## Chloroplast pigments in pollinated versus unpollinated wild-type tomato ovaries four days after anthesis

Micro-Tom tomato flowers were pollinated or left unpollinated, and ovaries were harvested four days after anthesis. Pollinated ovaries initiate fruit set, a gibberellin-dependent phase of rapid growth and carbon import, while unpollinated ovaries stay arrested. Pigments were quantified by reverse-phase HPLC with photodiode-array detection.

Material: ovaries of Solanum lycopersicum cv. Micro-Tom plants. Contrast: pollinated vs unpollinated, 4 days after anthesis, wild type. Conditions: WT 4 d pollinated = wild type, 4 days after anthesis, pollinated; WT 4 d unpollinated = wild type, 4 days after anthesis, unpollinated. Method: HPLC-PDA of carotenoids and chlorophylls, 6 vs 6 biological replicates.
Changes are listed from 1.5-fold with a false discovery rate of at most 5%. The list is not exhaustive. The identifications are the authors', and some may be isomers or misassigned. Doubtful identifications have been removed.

Of 6 compounds compared, none was higher and 3 lower in “WT 4 d pollinated” than in “WT 4 d unpollinated”.

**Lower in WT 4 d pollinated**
• Neoxanthin; 1.9-fold
• Violaxanthin; 1.7-fold
• Chlorophyll b; 1.7-fold

Neoxanthin, violaxanthin and chlorophyll b are lower in fruit-setting ovaries, in line with the other chloroplast pigments. Neoxanthin and violaxanthin are minor pigments measured with coarse precision, so their fold changes are approximate. Values are per amount of tissue, so growth dilution probably contributes.